== Dioscin ==

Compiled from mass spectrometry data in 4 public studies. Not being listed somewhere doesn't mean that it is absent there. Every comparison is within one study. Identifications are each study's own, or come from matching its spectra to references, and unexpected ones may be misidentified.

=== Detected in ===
tuber (Dioscorea polystachya): 1 study
bulbil (Dioscorea polystachya): 1 study
rhizome (Paris forrestii): 1 study
rhizome (Paris polyphylla): 1 study

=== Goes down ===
bulbils of field-grown Tiegun yam (Dioscorea polystachya) | expansion stage (115 days) vs initiation stage (70 days) | 1.8x (n=6)
bulbils of field-grown Tiegun yam (Dioscorea polystachya) | maturation stage (about 175-180 days) vs expansion stage (115 days) | 5.8x (n=6)
tubers of 'Tiegun' yam (Dioscorea polystachya) | 150 vs 90 days after planting | 36x (n=6)
tubers of 'Tiegun' yam (Dioscorea polystachya) | 180 vs 90 days after planting | 23x (n=6)